DG 18:1_20:4

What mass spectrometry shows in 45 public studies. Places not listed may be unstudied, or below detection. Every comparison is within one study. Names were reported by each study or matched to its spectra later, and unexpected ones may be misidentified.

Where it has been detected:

- blood plasma (Homo sapiens) [7 studies]
- liver (Mus musculus) [5 studies]
- blood plasma (Mus musculus) [3 studies]
- heart (Mus musculus) [3 studies]
- blood serum (Mus musculus) [2 studies]
- LIM1215 cells (Homo sapiens) [1 study]
- N/TERT-1 cells (Homo sapiens) [1 study]
- bronchial epithelial lining fluid (Homo sapiens) [1 study]
- Ramos cells (Homo sapiens) [1 study]
- feces (Homo sapiens) [1 study]
- gingiva (Homo sapiens) [1 study]
- meningioma (Homo sapiens) [1 study]
- blood serum (Homo sapiens) [1 study]
- OVCAR-8 cells (Homo sapiens) [1 study]
- 786-O cells (Homo sapiens) [1 study]
- cerebral cortex (Homo sapiens) [1 study]
- embryonic fibroblasts (Mus musculus) [1 study]
- EO771 cells (Mus musculus) [1 study]
- skin wound (Mus musculus) [1 study]
- skin (Mus musculus) [1 study]
- tear fluid (Mus musculus) [1 study]
- colon (Mus musculus) [1 study]
- C2C12 cells (Mus musculus) [1 study]
- hepatocytes (Mus musculus) [1 study]
- epididymal white adipose tissue (Mus musculus) [1 study]
- skeletal muscle (Mus musculus) [1 study]
- visceral white adipose tissue (Mus musculus) [1 study]
- embryonic stem cells (Mus musculus) [1 study]
- kidney (Mus musculus) [1 study]
- bone marrow-derived megakaryocytes (Mus musculus) [1 study]
- colon contents (Mus musculus) [1 study]
- colon contents (Mus musculus with Trichinella spiralis) [1 study]
- hippocampus (Mus musculus) [1 study]
- left ventricle (Papio anubis) [1 study]
- kidney (Rattus norvegicus) [1 study]
- liver (Sus scrofa) [1 study]
- blubber (Tursiops truncatus) [1 study]

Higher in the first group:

- acute GvHD onset vs no GvHD, both after allogeneic stem cell transplant [EDTA blood plasma of adults]: 1.7× (n=12)
- transplant recipients without GVHD (day 90) vs healthy sibling donors [human EDTA blood plasma from adults in HLA-identical sibling stem cell transplant pairs]: 1.8× (n=30)
- transplant recipients at acute GVHD onset vs healthy sibling donors [human EDTA blood plasma from adults in HLA-identical sibling stem cell transplant pairs]: 2.3× (n=26)
- FH-deficient RCC vs no-tumor controls [human blood plasma]: 2× (n=10)
- Trichinella spiralis infection (8 dpi) vs uninfected [colon contents of male C57BL/6 mice]: 2.8× (n=6)
- methionine-choline deficient diet vs control diet [liver of mice]: 6.2× (n=6)
- day 7 thrombopoietin culture vs freshly isolated day 0 [megakaryocytes from bone marrow of C57BL/6J mice]: 2.8× (n=3)
- high-fat diet vs standard diet, wild type [visceral white adipose tissue of adult male C57BL/6J mice]: 2.4× (n=5)

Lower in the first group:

- palmitoleic acid (5 µM, 2 days) vs DMSO [mouse EO771 breast cancer cells]: 2× (n=3)